== Metabolite changes between 15 h and 27 h of imbibition in Arabidopsis thaliana Columbia seeds ==

Non-dormant Columbia seeds of Arabidopsis thaliana were imbibed on water at 25 °C under continuous light. Whole seeds were sampled at 15 h and 27 h, the window in which germination is completed and reserve mobilisation begins. Silylated seed extracts were then profiled by GC-MS, with peak areas normalised to an internal standard and to dry weight.

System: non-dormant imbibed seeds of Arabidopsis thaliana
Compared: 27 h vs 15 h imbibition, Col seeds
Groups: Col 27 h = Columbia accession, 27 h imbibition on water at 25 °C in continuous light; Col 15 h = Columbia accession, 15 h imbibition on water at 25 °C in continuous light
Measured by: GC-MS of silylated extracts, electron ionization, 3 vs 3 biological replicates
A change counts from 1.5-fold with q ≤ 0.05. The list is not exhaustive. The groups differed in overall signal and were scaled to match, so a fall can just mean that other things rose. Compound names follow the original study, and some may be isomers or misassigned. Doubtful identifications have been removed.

Of 57 compounds compared, 15 were higher and 4 lower in “Col 27 h” than in “Col 15 h”.

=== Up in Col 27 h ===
Tryptophan [9.2x]
Proline [5.5x]
Leucine [4.5x]
Arabinose [3.2x]
Ribose [2.7x]
Asparagine [2.1x]
Tyrosine [2x]
Uridine [2x]
Aspartic acid [2x]
Xylose [1.9x]
Valine [1.8x]
Phenylalanine [1.8x]
Isoleucine [1.7x]
Methionine [1.7x]
Sinapic acid [1.7x]

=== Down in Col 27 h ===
Allantoin [3.5x]
Alanine [1.8x]
Sucrose [1.7x]
FA 20:2 [1.5x]

Most of the rise at 27 h is in free amino acids: aromatic ones (tryptophan, tyrosine, phenylalanine), branched-chain ones (leucine, isoleucine, valine), and also proline, asparagine and aspartate. This pattern fits the breakdown of seed storage proteins as germination proceeds. The pentoses arabinose, xylose and ribose also go up, while allantoin, alanine and sucrose are lower at the later time point.